Isorhamnetin 3-O-glucoside

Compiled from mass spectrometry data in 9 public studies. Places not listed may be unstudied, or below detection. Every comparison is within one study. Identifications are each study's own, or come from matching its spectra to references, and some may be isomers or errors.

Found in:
* whole plant (Arabidopsis thaliana); 1 study
* flower (Arabidopsis thaliana); 1 study
* leaf (Camellia lanceoleosa); 1 study
* root (Camellia lanceoleosa); 1 study
* stem (Camellia lanceoleosa); 1 study
* flower (Camellia lanceoleosa); 1 study
* seed coat (Camellia lanceoleosa); 1 study
* pistil (Clematis); 1 study
* flower (Dendrobium officinale); 1 study
* leaf (Espeletia spp.); 1 study
* needle (Pinus nigra); 1 study
* berry (Ribes nigrum); 1 study
* wine (Vitis vinifera); 1 study

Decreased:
* 12 °C vs 18 °C, both under natural long day [ripe berries of blackcurrant (Ribes nigrum cv. Narve Viking)]: 1.5× (n=4)

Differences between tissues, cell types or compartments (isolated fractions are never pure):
* flower vs leaf [Camellia lanceoleosa]: 9.2× higher (n=3)
* stem vs leaf [Camellia lanceoleosa]: 2.5× higher (n=3)
* Sangiovese wines from Tuscany vs Sangiovese wines from Romagna [single-cultivar red wines from Vitis vinifera grapes (2016 vintage, before malolactic fermentation)]: 7.7× lower (n=7)